**Polar metabolites and fatty acids detected in mouse serum by negative-mode HILIC LC-MS/MS**

Serum was collected after an overnight fast from male db/db mice, a leptin receptor-deficient model of obesity and type 2 diabetes, and from lean db/m controls. Over 12 weeks the mice were gavaged with Pu-erh tea, its pigment fraction theabrownin, metformin, or nothing, with a high-fat diet in the final 4 weeks. Methanol extracts were analysed by hydrophilic interaction chromatography with negative-ion tandem mass spectrometry. This list pools the names reported for all groups.

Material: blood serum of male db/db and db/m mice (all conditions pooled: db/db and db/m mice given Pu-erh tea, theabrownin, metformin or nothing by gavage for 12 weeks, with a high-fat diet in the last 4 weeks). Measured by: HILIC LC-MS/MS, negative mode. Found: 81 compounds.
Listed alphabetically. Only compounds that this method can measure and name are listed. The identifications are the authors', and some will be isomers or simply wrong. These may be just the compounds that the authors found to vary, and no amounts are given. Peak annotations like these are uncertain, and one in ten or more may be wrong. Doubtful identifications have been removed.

- 12-HHTrE
- 12-Hydroxydodecanoic acid
- 16-Hydroxyhexadecanoic acid
- 2,3,4,5-Tetrahydropyridine-2-carboxylic acid
- 2-Hydroxy-3-methylbutyric acid
- 2-Hydroxyisocaproic acid
- 2-Hydroxymyristic acid
- 2-Hydroxystearic acid
- 3-Hydroxyphenylacetic acid
- 3-Methoxy-4-hydroxyphenylglycol sulfate
- 3-Methylhistidine
- 4-Hydroxyphenyllactic acid
- 5Z-Dodecenoic acid
- 8-Hydroxyoctanoic acid
- 9,10-DiHOME
- Acetylglycine
- AMP
- Arachidic acid
- Asparagine
- Balenine
- Butyrylglycine
- Capric acid
- Carnosine
- Cholesterol sulfate
- Cholic acid
- Cinnamoylglycine
- Citraconic acid
- Cytidine
- Deoxycholic acid
- Deoxyuridine
- FA 13:0
- Fucose
- Glucose
- Glutamic acid
- Glutamine
- Glutaric acid
- Glycerol
- Guanosine
- Gulonolactone
- Heptadecanoic acid
- Hexadecanedioic acid
- Hippuric acid
- Hypogeic acid
- Imidazoleacetic acid
- Indole-3-propionic acid
- Indolelactic acid
- Isethionic acid
- Linoleic acid
- LPA 18:1
- Malic acid
- Malonic acid
- Myristic acid
- Myristoleic acid
- N-Acetylglucosamine 1-phosphate
- N-Acetylglutamine
- N-Acetylleucine
- N-Acetylneuraminic acid
- N-Acetyltyrosine
- Oleic acid
- Ornithine
- Orotidine
- Palmitic acid
- Phenylacetylglycine
- Phenyllactic acid
- Pseudouridine
- Pyridoxal
- Pyruvic acid
- Ribose 1-phosphate
- S1P
- Stearic acid
- Stearidonic acid
- Succinic acid
- Taurocholic acid
- Tetradecanedioic acid
- Threonic acid
- Thymidine
- Tryptophan
- TXB2
- UMP
- Uridine
- Xylose

Free fatty acids, hydroxy and dicarboxylic fatty acids, and bile acids (cholic, deoxycholic and taurocholic acid) make up much of the list. Several entries are gut microbial or dietary products, such as hippuric acid, phenylacetylglycine, cinnamoylglycine and indole-3-propionic acid. Thromboxane B2 and 12-HHTrE come from platelet activation during clotting, so they reflect serum preparation rather than circulating levels.